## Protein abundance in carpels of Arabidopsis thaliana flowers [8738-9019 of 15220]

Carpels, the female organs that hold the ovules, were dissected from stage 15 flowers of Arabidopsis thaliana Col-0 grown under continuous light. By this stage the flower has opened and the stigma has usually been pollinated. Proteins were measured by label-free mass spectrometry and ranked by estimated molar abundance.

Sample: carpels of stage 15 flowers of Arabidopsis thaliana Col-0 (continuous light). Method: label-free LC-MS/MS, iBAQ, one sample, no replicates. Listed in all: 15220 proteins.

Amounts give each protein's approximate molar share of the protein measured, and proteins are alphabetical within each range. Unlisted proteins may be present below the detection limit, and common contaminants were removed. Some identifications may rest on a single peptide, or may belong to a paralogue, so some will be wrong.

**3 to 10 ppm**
• 7SL2 (Ubiquitin domain-containing protein 7SL RNA2)
• A70 (Pathogen-associated molecular patterns-induced protein A70)
• AAP19-2 (AP-1 complex subunit sigma-2)
• ABC1K3 (Protein ACTIVITY OF BC1 COMPLEX KINASE 3, chloroplastic)
• ABCF5 (ABC transporter F family member 5)
• ABCI17 (ABC transporter I family member 17)
• ABF4 (ABSCISIC ACID-INSENSITIVE 5-like protein 7)
• ADA2B (Transcriptional adapter ADA2b)
• AFC2 (Serine/threonine-protein kinase AFC2)
• AKRP (Ankyrin repeat domain-containing protein, chloroplastic)
• ALIS2 (Putative ALA-interacting subunit 2)
• APY6 (Probable apyrase 6)
• ARAC7 (Rac-like GTP-binding protein ARAC7)
• ARF7 (Auxin response factor 7)
• At1g02270 (Uncharacterized calcium-binding protein At1g02270)
• At1g02475 (Polyketide cyclase/dehydrase and lipid transport superfamily protein)
• At1g04140 (Transducin family protein / WD-40 repeat family protein)
• At1g04590 (PPR containing-like protein)
• At1g04650 (Uncharacterized protein)
• At1g06420 (DNA ligase-like protein)
• At1g08530 (Chitinase-like protein)
• At1g08760 (Uncharacterized protein)
• At1g08845 ((thale cress) hypothetical protein)
• At1g10820 (At1g10820)
• At1g11800 (At1g11800/F25C20_3)
• At1g11940 (Core-2/I-branching beta-1,6-N-acetylglucosaminyltransferase family protein)
• At1g13810 (Restriction endonuclease, type II-like superfamily protein)
• At1g17640 (RRM domain-containing protein)
• At1g18560 (BED zinc finger and hAT dimerization domain-containing protein)
• At1g26761 (Arabinanase/levansucrase/invertase)
• At1g27050 (Uncharacterized protein At1g27050)
• At1g27100 ((thale cress) hypothetical protein)
• At1g27385 (Uncharacterized protein At1g27385)
• At1g32780 (Alcohol dehydrogenase-like 3)
• At1g34270 (Exostosin family protein)
• At1g49975 (AT1G49975 protein)
• At1g51350 (Uncharacterized protein)
• At1g51990 (O-methyltransferase family protein)
• At1g54730 (Sugar transporter ERD6-like 5)
• At1g54770 (Fcf2 pre-rRNA processing protein)
• At1g55450 (S-adenosyl-L-methionine-dependent methyltransferases superfamily protein)
• At1g60690 (Probable aldo-keto reductase 3)
• At1g61100 (Disease resistance protein (TIR class))
• At1g63110 (AT1G63110 protein)
• At1g63420 (AT1G63420 protein)
• At1g67690 (Probable thimet oligopeptidase)
• At1g68400 (Probable leucine-rich repeat receptor-like protein kinase At1g68400)
• At1g72640 (At1g72640)
• At1g76380 (DNA-binding bromodomain-containing protein)
• At1g77020 (DNAJ heat shock N-terminal domain-containing protein)
• At1g78010 (TrmE-type G domain-containing protein)
• At1g79080 (Pentatricopeptide repeat-containing protein At1g79080, chloroplastic)
• At1g79640 (Protein kinase superfamily protein)
• At2g02880 (Mucin-like protein)
• At2g11000 (Uncharacterized protein At2g11000)
• At2g19400 (non-specific serine/threonine protein kinase)
• At2g20870 (Putative cell wall protein)
• At2g25570 (Binding protein)
• At2g25910 (3'-5' exonuclease domain-containing protein / K homology domain-containing protein / KH domain-containing protein)
• At2g30320 (Putative tRNA pseudouridine synthase)
• At2g37195 (Acyl-CoA-binding domain protein)
• At2g41945 ((thale cress) hypothetical protein)
• AT2G42450
• At2g44660 (Dolichyl pyrophosphate Glc1Man9GlcNAc2 alpha-1,3-glucosyltransferase)
• At2g47680 (DExH-box ATP-dependent RNA helicase DExH8)
• At3g01450 (ARM repeat superfamily protein)
• At3g03080 (2-alkenal reductase [NAD(P)(+)])
• At3g05625 (At3g05625)
• At3g06340 (AT3G06340 protein)
• At3g07440 (Uncharacterized protein)
• At3g09470 (UNC93-like protein 3)
• At3g09480 (Histone H2B.5)
• At3g09570 (Lung seven transmembrane receptor family protein)
• At3g10200 (Probable methyltransferase PMT6)
• At3g15890 (PTI1-like tyrosine-protein kinase At3g15890)
• At3g15900 ((thale cress) hypothetical protein)
• At3g19080 (SWIB complex BAF60b domain-containing protein)
• At3g19310 (MAP3K protein kinase-like protein)
• At3g19440 (RNA pseudouridine synthase 4, mitochondrial)
• At3g24190 (AT3g24190/MUJ8_17)
• At3g25470 (RNA-binding S4 domain-containing protein)
• At3g25640 (Protein MIZU-KUSSEI 1)
• At3g26750 (HECT-like ubiquitin-conjugating enzyme (E2)-binding protein)
• At3g26850 (At3g26850)
• At3g46920 (Kinase superfamily with octicosapeptide/Phox/Bem1p domain-containing protein)
• At3g48250 (Pentatricopeptide repeat-containing protein At3g48250, chloroplastic)
• At3g49140 (Uncharacterized protein At3g49140)
• At3g50860 (AP-3 complex subunit sigma)
• At3g51640 (Stress response NST1-like protein)
• At3g51730 (Pulmonary surfactant-associated protein B)
• At3g52155 (Uncharacterized protein At3g52155, chloroplastic)
• At3g53190 (Probable pectate lyase 12)
• At3g59110 (non-specific serine/threonine protein kinase)
• At4g00893 (F-box protein At4g00893)
• At4g02220 (MYND-type domain-containing protein)
• At4g10330 ((thale cress) hypothetical protein)
• At4g11100 (Gelsolin protein)
• At4g16233 (GDSL-like lipase/acylhydrolase superfamily protein)
• At4g17280 (Cytochrome b561 and DOMON domain-containing protein At4g17280)
• AT4G17420
• At4g19450 (Major facilitator superfamily protein)
• At4g21520 (Uncharacterized protein)
• At4g23360 (Neprosin PEP catalytic domain-containing protein)
• At4g24930 (Thylakoid lumenal 17.9 kDa protein, chloroplastic)
• At4g28025 (Uncharacterized protein At4g28025)
• At4g28760 (Uncharacterized protein At4g28760)
• At4g36610 ((thale cress) hypothetical protein)
• At5g04520 (3-oxoacyl-[acyl-carrier-protein] synthase-like protein)
• At5g06940 (Probably inactive leucine-rich repeat receptor-like protein kinase At5g06940)
• At5g07800 (Flavin-containing monooxygenase FMO GS-OX-like 9)
• At5g07940 (Dentin sialophosphoprotein-like protein)
• At5g08200 (At5g08200)
• At5g09380 ((thale cress) hypothetical protein)
• At5g09770 (At5g09770)
• At5g10910 (MraW methylase family protein)
• At5g11550 (ARM repeat superfamily protein)
• AT5G13240
• At5g13950 (DEUBAD domain-containing protein)
• At5g14140 ((thale cress) hypothetical protein)
• At5g14460 (tRNA pseudouridine(55) synthase)
• At5g16800 (N-alpha-acetyltransferase 60)
• At5g18190 (Putative casein kinase)
• At5g22840 (non-specific serine/threonine protein kinase)
• At5g24340 (3'-5' exonuclease domain-containing protein)
• At5g26610 (At5g26610)
• At5g26740 (Organic solute transporter ostalpha protein (DUF300))
• At5g27395 (Large ribosomal subunit protein mL45)
• At5g36659 (ECA1 gametogenesis related family protein)
• At5g38360 (Uncharacterized protein At5g38360)
• AT5G40270
• AT5G44060
• At5g45510 (Probable disease resistance protein At5g45510)
• AT5G45760
• At5g46560 (Man1-Src1p-carboxy-terminal domain protein)
• At5g47310 ((thale cress) hypothetical protein)
• AT5G47950
• At5g49580 (J domain-containing protein)
• AT5G51150
• At5g52890 (AT hook motif-containing protein)
• At5g53930 (Uncharacterized protein)
• At5g54095 (Proteoglycan-like protein)
• At5g56140 (KH domain-containing protein At5g56140)
• At5g57500 (Hexosyltransferase)
• At5g58370 (EngB-type G domain-containing protein)
• At5g58530 (Glutaredoxin domain-containing protein)
• At5g61220 ((thale cress) hypothetical protein)
• AT5G62710
• At5g62910 (RING-type domain-containing protein)
• At5g63000 (Complex I assembly factor TIMMDC1, mitochondrial)
• At5g63010 (Diphthine methyltransferase)
• At5g63700 (Uncharacterized protein)
• At5g64816 (Uncharacterized protein At5g64816)
• At5g65685 (starch synthase)
• At5g65910 (BSD domain-containing protein)
• ATHB-16 (Homeobox-leucine zipper protein ATHB-16)
• ATJ1 (Chaperone protein dnaJ 1, mitochondrial)
• ATJ10 (Chaperone protein dnaJ 10)
• B'ALPHA (Serine/threonine protein phosphatase 2A 57 kDa regulatory subunit B' alpha isoform)
• B3GALT5 (Probable beta-1,3-galactosyltransferase 5)
• BBX18 (B-box zinc finger protein 18)
• BCHB (BEACH domain-containing protein B)
• BHLH7 (Transcription factor bHLH7)
• BUB1 (Mitotic checkpoint serine/threonine-protein kinase BUB1)
• CAN2 (Staphylococcal-like nuclease CAN2)
• CAX4 (Vacuolar cation/proton exchanger 4)
• CBSCBSPB2 (CBS domain-containing protein CBSCBSPB2)
• CCB2 (Protein COFACTOR ASSEMBLY OF COMPLEX C SUBUNIT B CCB2, chloroplastic)
• CCB4 (Protein COFACTOR ASSEMBLY OF COMPLEX C SUBUNIT B CCB4, chloroplastic)
• CDT1A (CDT1-like protein a, chloroplastic)
• CID6 (Polyadenylate-binding protein-interacting protein 6)
• CIP4.1
• CLPD (Chaperone protein ClpD, chloroplastic)
• CLPX2 (CLP protease regulatory subunit CLPX2, mitochondrial)
• CLT1 (Protein CLT1, chloroplastic)
• COPT1 (Copper transporter 1)
• COPT5 (Copper transporter 5)
• COR15A (Protein COLD-REGULATED 15A, chloroplastic)
• CPK29 (Calcium-dependent protein kinase 29)
• CRR41 (Protein CHLORORESPIRATORY REDUCTION 41, chloroplastic)
• CSN5B (COP9 signalosome complex subunit 5b)
• CuAOgamma2 (Amine oxidase [copper-containing] gamma 2)
• CYP89A2 (Cytochrome P450 89A2)
• DEGP10 (Protease Do-like 10, mitochondrial)
• DOF3.4 (Dof zinc finger protein DOF3.4)
• DOF5.1 (Dof zinc finger protein DOF5.1)
• EDA30 (Protein EMBRYO SAC DEVELOPMENT ARREST 30)
• EDR1 (Serine/threonine-protein kinase EDR1)
• ENDO5 (Endonuclease 5)
• ETR1 (Ethylene receptor 1)
• EXL5 (Protein EXORDIUM-like 5)
• EXPA22 (Expansin-A22)
• FAD8 (Temperature-sensitive sn-2 acyl-lipid omega-3 desaturase (ferredoxin), chloroplastic)
• FAO4B (Long-chain-alcohol oxidase FAO4B)
• FH10 (Formin-like protein 10)
• FH11 (Formin-like protein 11)
• FH14 (Formin-like protein 14)
• FH2 (Formin-like protein 2)
• FKGP (Bifunctional fucokinase/GDP-fucose pyrophosphorylase)
• FRS11 (Protein FAR1-RELATED SEQUENCE 11)
• GA20OX2 (Gibberellin 20 oxidase 2)
• GFS12 (Protein GFS12)
• GI (Protein GIGANTEA)
• GTL1 (Trihelix transcription factor GTL1)
• GULLO4 (Probable L-gulonolactone oxidase 4)
• HDA14 (Histone deacetylase 14, chloroplastic)
• IAN13 (Immune-associated nucleotide-binding protein 13)
• INVH (Probable alkaline/neutral invertase A, chloroplastic)
• IPS3 (Probable inositol 3-phosphate synthase isozyme 3)
• KIN14U (Kinesin-like protein KIN-14U)
• LCR55 (Putative defensin-like protein 121)
• LHCA6 (Photosystem I chlorophyll a/b-binding protein 6, chloroplastic)
• LUP1 (Lupeol synthase 1)
• MAN6 (Mannan endo-1,4-beta-mannosidase 6)
• MED19B (Probable mediator of RNA polymerase II transcription subunit 19b)
• MLO6 (MLO-like protein 6)
• MPK17 (Mitogen-activated protein kinase 17)
• MRL7 (Thioredoxin-like fold domain-containing protein MRL7, chloroplastic)
• MTPC4 (Metal tolerance protein C4)
• MYB73 (Transcription factor MYB73)
• NAC035 (NAC domain-containing protein 35)
• NAT8 (Nucleobase-ascorbate transporter 8)
• NF-YB12
• NPC6 (Non-specific phospholipase C6)
• NPF2.11 (Protein NRT1/ PTR FAMILY 2.11)
• NPF2.13 (Protein NRT1/ PTR FAMILY 2.13)
• NPSN11 (Novel plant SNARE 11)
• NRAMP4 (Metal transporter Nramp4)
• NSI (GCN5-related N-acetyltransferase 2, chloroplastic)
• OCT1 (Mitochondrial intermediate peptidase, mitochondrial)
• OPT4 (Oligopeptide transporter 4)
• PAC (Protein PALE CRESS, chloroplastic)
• PBL21 (Probable serine/threonine-protein kinase PBL21)
• PBL3 (Probable serine/threonine-protein kinase PBL3)
• PBL5 (Probable serine/threonine-protein kinase PBL5)
• PDE318
• PGR3 (Pentatricopeptide repeat-containing protein At4g31850, chloroplastic)
• PHOX1 (Protein PHOX1)
• PHOX3 (Protein PHOX3)
• PLGG1 (Plastidal glycolate/glycerate translocator 1, chloroplastic)
• PMIR1 (Protein PLASTID MOVEMENT IMPAIRED 1-RELATED 1)
• POT4 (Potassium transporter 4)
• PP2CA (Protein phosphatase 2C 37)
• PPC6-7 (Probable protein phosphatase 2C 73)
• PRA1A3 (PRA1 family protein A3)
• PRAF1 (PH, RCC1 and FYVE domains-containing protein 1)
• PRORP2 (Proteinaceous RNase P 2)
• PSI3 (Protein PSK SIMULATOR 3)
• RBL15 (Rhomboid-like protein 15)
• RBL18 (Rhomboid-like protein 18)
• RER1C (Protein RER1C)
• RLT1 (Homeobox-DDT domain protein RLT1)
• RMR1 (Receptor homology region, transmembrane domain- and RING domain-containing protein 1)
• RPA1C (Replication protein A 70 kDa DNA-binding subunit C)
• RPN5B (26S proteasome non-ATPase regulatory subunit 12 homolog B)
• rsgA (Small ribosomal subunit biogenesis GTPase RsgA 1, mitochondrial)
• SAP9 (Zinc finger A20 and AN1 domain-containing stress-associated protein 9)
• SCL28 (Serine/arginine-rich SC35-like splicing factor SCL28)
• SCRL27 (Defensin-like protein 229)
• SCRM (Transcription factor ICE1)
• SERGT1 (Peptidyl serine alpha-galactosyltransferase)
• SIC (Protein SICKLE)
• SMO1-1 (Methylsterol monooxygenase 1-1)
• SNRNP65 (U11/U12 small nuclear ribonucleoprotein 65 kDa protein)
• SPL11 (Squamosa promoter-binding-like protein 11)
• SPT (Transcription factor SPATULA)
• SSL6 (Protein STRICTOSIDINE SYNTHASE-LIKE 6)
• TAF1 (Transcription initiation factor TFIID subunit 1)
• TBL13 (Protein trichome birefringence-like 13)
• TIM21 (Probable mitochondrial import inner membrane translocase subunit TIM21)
• TIM23-1 (Mitochondrial import inner membrane translocase subunit TIM23-1)
• TOM40-2 (Probable mitochondrial import receptor subunit TOM40-2)
• TOP1B (DNA topoisomerase 1 beta)
• TOP6B (DNA topoisomerase 6 subunit B)
• TTL4 (TPR repeat-containing thioredoxin TTL4)
• TULP11 (Tubby-like F-box protein 11)
• UVH1 (DNA repair endonuclease UVH1)
• UXT3 (UDP-xylose transporter 3)
• VPS25 (Vacuolar protein sorting-associated protein 25)
• WDL1 (Protein WVD2-like 1)
• WRKY32 (Probable WRKY transcription factor 32)
• XI-H (Myosin-14)
• ZIP4 (Zinc transporter 4, chloroplastic)